Leaf versus root small molecules in Oldenlandia corymbosa

Oldenlandia corymbosa is a small herb of the coffee family (Rubiaceae), closely related to the medicinal O. diffusa. Plants were grown together in one nursery and sampled at flowering. Leaves and roots were separated, with each sample pooled from six plants, and profiled by targeted LC-MS/MS in positive-ion mode.

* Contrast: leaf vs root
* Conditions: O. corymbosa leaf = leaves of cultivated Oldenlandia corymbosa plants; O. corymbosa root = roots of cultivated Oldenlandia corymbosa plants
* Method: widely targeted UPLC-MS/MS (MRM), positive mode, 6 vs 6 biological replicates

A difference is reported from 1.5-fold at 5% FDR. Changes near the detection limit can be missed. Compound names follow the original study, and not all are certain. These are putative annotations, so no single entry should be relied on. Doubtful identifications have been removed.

Of 34 compounds tested, 12 were higher and 12 lower in “O. corymbosa leaf” than in “O. corymbosa root”.

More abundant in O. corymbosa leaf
compound,factor,replicates_agreeing,q
Neochlorogenic acid,700-fold,6/6,9e-14
"4,5-Dicaffeoylquinic acid",16-fold,6/6,8e-08
Geniposide,14-fold,6/6,2e-11
Acetoxypaederoside,12-fold,6/6,2e-09
Cyanidin 3-glucoside,10-fold,6/6,4e-09
Benzoic acid,6.3-fold,6/6,2e-12
Dehydroscandoside,3.3-fold,6/6,8e-11
Tyramine,2.7-fold,6/6,2e-10
4-Hydroxycinnamic acid,2.2-fold,6/6,3e-05
N-Acetylputrescine,1.7-fold,6/6,6e-09
Agmatine,1.7-fold,6/6,1e-08

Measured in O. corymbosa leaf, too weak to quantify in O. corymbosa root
compound,replicates_detected
Putrescine,6/6

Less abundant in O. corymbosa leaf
compound,factor,replicates_agreeing,q
"1,3-Dihydroxy-2-methoxymethyl-9,10-anthraquinone (tentative)",340-fold,6/6,1e-12
1-Hydroxy-3-methoxyanthraquinone,130-fold,6/6,1e-13
Munjistin,32-fold,6/6,7e-16
Scopoletin (tentative),19-fold,6/6,8e-18
Carnitine,11-fold,6/6,4e-09
Epicatechin,5.7-fold,6/6,3e-05
Catechin,4-fold,6/6,0.0003
Betaine,3.9-fold,6/6,9e-14
10-Dehydrogeniposide,3.6-fold,6/6,7e-09
Apigenin 7-glucoside (tentative),3.3-fold,6/6,2e-07
1-Hydroxy-2-methylanthraquinone (tentative),2.3-fold,6/6,6e-08
Methylasperuloside,2.2-fold,6/6,0.0001

Roots are much richer in anthraquinones, including 1,3-dihydroxy-2-methoxymethyl-anthraquinone (343-fold), 1-hydroxy-3-methoxyanthraquinone (133-fold) and munjistin (32-fold). Leaves instead carry far more caffeoylquinic acids, with neochlorogenic acid about 700-fold and 4,5-dicaffeoylquinic acid 16-fold higher. Leaves also hold more of the iridoid glycosides geniposide and acetoxypaederoside and of cyanidin 3-glucoside.